## Lipid levels across embryogenesis in Anopheles gambiae after maternal AgTL2 or control knockdown

Female Anopheles gambiae were injected with dsRNA against the triglyceride lipase AgTL2 or against GFP as a control, then mated and blood fed. Their embryos were sampled at 4–6, 22–24 and 36–38 hours after laying and lipids were measured by reverse-phase LC-MS. AgTL2 mobilizes the mother's stored fat, part of which is passed into the eggs.

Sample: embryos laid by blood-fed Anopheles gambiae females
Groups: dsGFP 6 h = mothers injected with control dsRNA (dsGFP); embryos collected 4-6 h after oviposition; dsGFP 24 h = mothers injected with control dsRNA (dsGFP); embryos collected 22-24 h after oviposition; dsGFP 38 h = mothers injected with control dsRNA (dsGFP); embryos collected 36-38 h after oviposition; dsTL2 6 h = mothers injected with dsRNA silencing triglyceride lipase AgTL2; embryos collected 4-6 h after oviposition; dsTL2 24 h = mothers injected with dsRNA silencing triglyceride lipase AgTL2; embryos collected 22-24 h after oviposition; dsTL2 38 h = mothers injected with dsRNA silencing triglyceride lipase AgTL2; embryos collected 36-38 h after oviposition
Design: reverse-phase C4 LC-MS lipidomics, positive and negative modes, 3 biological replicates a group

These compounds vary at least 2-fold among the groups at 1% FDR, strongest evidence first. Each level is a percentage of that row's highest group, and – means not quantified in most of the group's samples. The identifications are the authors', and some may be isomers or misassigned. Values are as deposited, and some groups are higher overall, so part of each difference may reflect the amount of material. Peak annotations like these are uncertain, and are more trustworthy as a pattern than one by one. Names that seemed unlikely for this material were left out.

Compound	dsGFP 6 h	dsGFP 24 h	dsGFP 38 h	dsTL2 6 h	dsTL2 24 h	dsTL2 38 h
Cer 14:1;O2/18:0	10	100	66	3	27	35
TG 16:0_16:0_16:1	100	66	37	28	17	3
TG 16:0_16:1_18:1	100	72	44	32	20	4
TG 18:1_18:1_18:2	100	91	67	43	22	4
TG 16:0_16:1_16:1	100	67	39	38	20	5
Cer 14:1;O2/20:0	23	100	68	8	49	56
TG 16:0_16:0_18:1	100	72	43	25	18	4
TG 16:1_18:1_18:1	100	77	55	35	23	5
TG 16:1_16:1_18:1	100	76	52	46	24	7
TG 14:0_16:0_16:1	100	82	50	42	23	9
TG 16:1_16:1_16:1	100	71	46	54	26	8
Cer 14:0;O2/18:0	100	16	6	7	3	10
TG 14:0_16:1_16:1	100	84	51	55	30	12
Cer 14:1;O2/22:0	27	99	100	11	72	77
HexCer 14:1;O2/20:0	22	90	100	13	53	45
TG 16:0_18:0_18:1	100	82	54	37	27	10
TG 16:1_16:1_18:2	97	100	70	79	50	24
PE 18:0_18:1	33	79	100	27	82	73
PC 36:1	41	66	100	21	43	64
PC 36:3	40	89	100	27	78	67
PC 34:1	51	73	100	29	48	54
PC 36:4	52	81	100	33	78	65
PC 30:0	46	69	100	36	63	80

Most triglyceride species are highest in the earliest control embryos and decline through development, and they are lower in knockdown embryos at each matching stage. Several ceramides and phosphatidylcholines instead peak at the middle or late control stages.